Title: Fucitol

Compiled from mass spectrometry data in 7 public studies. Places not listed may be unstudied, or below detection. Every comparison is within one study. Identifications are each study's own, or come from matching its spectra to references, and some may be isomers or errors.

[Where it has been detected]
urine (Homo sapiens) — 3 studies
feces (Homo sapiens) — 2 studies
colostrum (Homo sapiens) — 1 study
meconium (Homo sapiens) — 1 study